Title: 4-Aminobenzoic acid

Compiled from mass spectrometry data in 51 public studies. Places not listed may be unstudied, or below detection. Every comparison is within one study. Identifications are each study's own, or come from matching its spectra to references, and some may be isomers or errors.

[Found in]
feces (Mus musculus) [8 studies]
blood (Homo sapiens) [4 studies]
feces (Homo sapiens) [2 studies]
blood plasma (Homo sapiens) [2 studies]
red blood cells (Homo sapiens) [2 studies]
cultured cells (Saccharomyces cerevisiae) [2 studies]
leaf (Arabidopsis thaliana) [1 study]
leaf (Arabidopsis thaliana with Pseudomonas syringae) [1 study]
rumen fluid (Capra hircus) [1 study]
cultured cells (Chaetoceros affinis) [1 study]
cultured cells (Escherichia coli) [1 study]
cecal contents (Gallus gallus) [1 study]
feces (Gallus gallus) [1 study]
cultured cells (Gephyrocapsa oceanica) [1 study]
saliva (Homo sapiens) [1 study]
blood serum (Homo sapiens) [1 study]
ISE6 cells (Ixodes scapularis) [1 study]
ISE6 cells (Ixodes scapularis with Anaplasma phagocytophilum) [1 study]
ISE6 cells (Ixodes scapularis with Borrelia burgdorferi) [1 study]
ISE6 cells (Ixodes scapularis with Rickettsia buchneri) [1 study]
cultured cells (Komagataella phaffii) [1 study]
feces (Mus musculus with Saccharomyces boulardii) [1 study]
blood plasma (Mus musculus) [1 study]
colonic contents (Mus musculus) [1 study]
colon contents (Mus musculus) [1 study]
cultured cells (Mycolicibacterium smegmatis) [1 study]
feces (Ovis aries) [1 study]
feces (Rattus norvegicus) [1 study]
cultured cells (Salmonella enterica) [1 study]
cultured cells (Schizosaccharomyces pombe) [1 study]
cultured cells (Staphylococcus aureus) [1 study]
cultured cells (Streptomyces virginiae) [1 study]
cecal content (Sus scrofa) [1 study]
soil (microbial community with Glycine max) [1 study]

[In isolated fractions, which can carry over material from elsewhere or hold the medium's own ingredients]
coral reef seawater, dissolved organic matter (microbial community) [3 studies]
seawater, dissolved fraction (microbial community) [2 studies]
coral reef seawater, dissolved fraction (microbial community) [2 studies]
cell suspension culture, soluble fraction (Arabidopsis thaliana) [1 study]
cultured cells, outer membrane vesicles (Escherichia coli) [1 study]
cultured cells, culture medium (Lactobacillus fermentum) [1 study]
cultured cells, culture medium (Lactobacillus plantarum) [1 study]
cultured cells, culture medium (Lactobacillus rhamnosus) [1 study]
cultured cells, culture medium (Pseudarthrobacter oxydans) [1 study]
cultured cells, culture medium (microbial community) [1 study]
synthetic bacterial community culture, culture medium (microbial community) [1 study]
sponge-associated seawater, dissolved organic matter (microbial community with Agelas sp.) [1 study]
sponge-associated seawater, dissolved organic matter (microbial community with Iotrochota birotulata) [1 study]
sponge-associated seawater, dissolved organic matter (microbial community with Ircinia strobilina) [1 study]
sponge-associated seawater, dissolved organic matter (microbial community with Niphates digitalis) [1 study]
sponge-associated seawater, dissolved organic matter (microbial community with Verongula rigida) [1 study]
gut microbiome culture, culture medium (microbial community) [1 study]
seawater, dissolved organic matter (microbial community with Pleuromamma xiphias) [1 study]

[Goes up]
nitrogen stress vs nutrient replete — cultured cells of the raphidophyte Heterosigma akashiwo CCMP2393 — 2.4x (n=3)

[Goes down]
confrontation culture with fungal pathogen vs KH13 grown alone — mycelium of Streptomyces strain KH13 (Streptomyces virginiae) scraped from CPDA plates — 3.5x (n=3)
nitrogen stress vs nutrient replete — cultured cells of the coccolithophore Gephyrocapsa oceanica RCC1303 — 2x (n=3)
pooled human serum vs RPMI medium (2 h) — cells of the clinical Escherichia coli isolate B36 — 4.4x (n=6)
pooled human serum vs RPMI medium (2 h) — cells of the clinical Escherichia coli isolate MS14386 — 3x (n=6)
patA deletion vs wild type — Mycolicibacterium smegmatis mc2 155 cells grown to mid-log phase in 7H9 medium — 1.6x (n=6)
virulent Psm ES4326 vs mock infiltration (48 h), local leaves — infiltrated local rosette leaves of 4-5-week-old Arabidopsis thaliana Col-0 plants — 1.8x (n=6)